== Primary metabolites in oat groats across nitrogen fertiliser rates at three UK field trials ==

Four winter oat cultivars were grown in split-plot field trials at ADAS Rosemaund in 2014 and 2015 and at Lydbury North in 2014. Plots received ammonium nitrate at rising rates, split over three spring applications, from none up to 200, 250 or 280 kg N/ha. Lydbury North soil held much more residual nitrogen than the Rosemaund soils. Groats from the four cultivars are pooled within each trial and rate, and polar metabolites were measured by GC-MS.

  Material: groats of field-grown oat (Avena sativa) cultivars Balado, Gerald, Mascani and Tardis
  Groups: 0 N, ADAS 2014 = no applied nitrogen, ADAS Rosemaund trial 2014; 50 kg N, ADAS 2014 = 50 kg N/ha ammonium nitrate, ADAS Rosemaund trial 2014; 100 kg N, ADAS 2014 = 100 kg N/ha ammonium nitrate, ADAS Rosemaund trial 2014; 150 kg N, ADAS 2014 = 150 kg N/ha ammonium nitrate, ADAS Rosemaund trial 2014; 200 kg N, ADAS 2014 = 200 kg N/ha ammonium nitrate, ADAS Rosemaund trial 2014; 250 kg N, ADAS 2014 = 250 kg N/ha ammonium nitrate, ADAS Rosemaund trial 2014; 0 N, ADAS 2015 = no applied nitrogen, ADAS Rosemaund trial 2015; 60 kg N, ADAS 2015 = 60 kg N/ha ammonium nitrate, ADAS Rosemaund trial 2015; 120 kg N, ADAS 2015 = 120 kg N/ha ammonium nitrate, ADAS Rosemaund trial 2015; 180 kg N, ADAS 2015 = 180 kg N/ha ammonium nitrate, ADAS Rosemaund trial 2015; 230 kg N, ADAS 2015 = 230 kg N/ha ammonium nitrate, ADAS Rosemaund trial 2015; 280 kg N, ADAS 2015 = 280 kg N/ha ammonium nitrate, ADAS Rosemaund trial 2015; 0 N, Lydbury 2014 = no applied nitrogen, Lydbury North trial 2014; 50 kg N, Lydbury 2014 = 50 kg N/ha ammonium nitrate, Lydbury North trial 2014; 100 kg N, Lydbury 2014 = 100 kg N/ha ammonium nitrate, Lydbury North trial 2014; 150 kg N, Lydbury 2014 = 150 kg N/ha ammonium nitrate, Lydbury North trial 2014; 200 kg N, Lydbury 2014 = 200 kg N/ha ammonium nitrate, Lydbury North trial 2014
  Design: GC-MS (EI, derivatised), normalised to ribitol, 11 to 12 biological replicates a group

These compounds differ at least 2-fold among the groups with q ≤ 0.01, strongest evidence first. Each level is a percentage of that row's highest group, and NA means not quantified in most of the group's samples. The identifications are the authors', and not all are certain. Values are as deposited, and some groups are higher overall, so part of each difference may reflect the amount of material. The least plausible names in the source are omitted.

name	0 N, ADAS 2014	50 kg N, ADAS 2014	100 kg N, ADAS 2014	150 kg N, ADAS 2014	200 kg N, ADAS 2014	250 kg N, ADAS 2014	0 N, ADAS 2015	60 kg N, ADAS 2015	120 kg N, ADAS 2015	180 kg N, ADAS 2015	230 kg N, ADAS 2015	280 kg N, ADAS 2015	0 N, Lydbury 2014	50 kg N, Lydbury 2014	100 kg N, Lydbury 2014	150 kg N, Lydbury 2014	200 kg N, Lydbury 2014
GABA	34	31	14	17	19	11	89	80	92	100	92	99	3	3	3	3	4
Tryptophan	17	36	50	97	93	90	15	22	55	100	73	78	9	13	29	49	95
Asparagine	25	19	21	23	38	77	36	26	34	64	71	100	26	22	23	32	55
Glutamic acid	41	49	61	35	81	100	28	22	27	31	31	39	63	63	58	70	84
Allantoin	31	26	26	36	45	61	33	33	42	68	75	100	24	26	29	35	48
Proline	44	35	41	46	53	77	55	41	48	76	76	100	29	29	27	33	58
Pipecolic acid	36	50	50	51	55	53	61	62	74	86	86	100	54	60	59	75	57
Galactosylglycerol	100	67	67	66	53	53	88	84	76	68	68	68	48	41	39	42	40
Galactose	100	60	58	83	58	54	48	48	47	46	43	45	43	42	44	40	38
Pyroglutamic acid	66	52	48	56	71	90	60	50	62	63	74	100	90	68	68	71	99

Tryptophan rises with fertiliser rate in all three trials, though at Rosemaund it levels off or dips above 150–180 kg N/ha. Asparagine, allantoin and proline are highest at the top rate of the 2015 Rosemaund trial, which fits extra nitrogen being stored as nitrogen-rich amino acids and ureides. GABA is much higher in 2015 Rosemaund grain than in either 2014 trial at every rate.